Lutein

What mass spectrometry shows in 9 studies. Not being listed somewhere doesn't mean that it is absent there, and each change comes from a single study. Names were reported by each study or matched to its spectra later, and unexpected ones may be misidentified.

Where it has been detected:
• berry (Vitis vinifera) | 2 studies
• seedling (Arabidopsis thaliana) | 1 study
• seed (Chenopodium quinoa) | 1 study
• cultured cells (Chlorella sp.) | 1 study
• fruit (Fragaria x ananassa) | 1 study
• blood plasma (Homo sapiens) | 1 study
• ovary (Solanum lycopersicum) | 1 study
• stem (Vitex negundo) | 1 study
• leaf (Vitex negundo) | 1 study

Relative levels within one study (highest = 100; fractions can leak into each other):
• Vitex negundo: leaf 100, stem 19, flower 1

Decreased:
• harvest (E-L 38) vs early green berry (E-L 31), well-watered — whole berries of field-grown Vitis vinifera cv. Merlot — 1.6x (n=8)
• pollinated vs unpollinated, 2 days after anthesis, wild type — ovaries of Solanum lycopersicum cv. Micro-Tom plants — 1.6x (n=6)
• procera mutant vs wild type, unpollinated, 2 days after anthesis — ovaries of Solanum lycopersicum cv. Micro-Tom plants — 1.6x (n=6)

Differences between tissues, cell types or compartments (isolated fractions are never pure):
• flower vs stem — Vitex negundo — 27x lower (n=3)
• flower vs leaf — Vitex negundo — 130x lower (n=3)
• stem vs leaf — Vitex negundo — 4.1x lower (n=3)